# Androstenediol (3beta,17beta) monosulfate

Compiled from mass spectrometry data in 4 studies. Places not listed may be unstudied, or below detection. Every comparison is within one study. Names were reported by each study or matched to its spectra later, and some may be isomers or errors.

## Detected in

* blood plasma (Homo sapiens); 2 studies
* feces (Homo sapiens); 1 study
* urine (Homo sapiens); 1 study

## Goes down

* transplant recipients at acute GVHD onset vs healthy sibling donors [human EDTA blood plasma from adults in HLA-identical sibling stem cell transplant pairs]: 2.2-fold (n=26)